# Short-chain and medium-chain fatty acids in the prefrontal cortex of wild-type mice

Prefrontal cortex was taken from adult male wild-type C57BL/6J mice that had received a blank jelly every two days for 84 days, as controls in a study of a probiotic in a fragile X syndrome mouse model. Short-chain fatty acids are produced mainly by gut bacterial fermentation and can reach the brain through the circulation. They were measured by targeted GC-MS against external standard curves.

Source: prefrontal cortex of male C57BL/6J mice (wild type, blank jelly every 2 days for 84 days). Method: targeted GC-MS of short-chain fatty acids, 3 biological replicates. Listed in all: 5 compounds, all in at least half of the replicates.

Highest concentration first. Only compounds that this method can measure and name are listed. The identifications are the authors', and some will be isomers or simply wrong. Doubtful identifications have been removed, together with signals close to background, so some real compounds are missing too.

- Acetic acid
- Propionic acid
- Caproic acid
- Heptanoic acid
- Caprylic acid

Acetic acid accounts for most of the measured fatty acids, well ahead of propionic acid. The medium-chain acids caproic, heptanoic and caprylic acid are also measurable.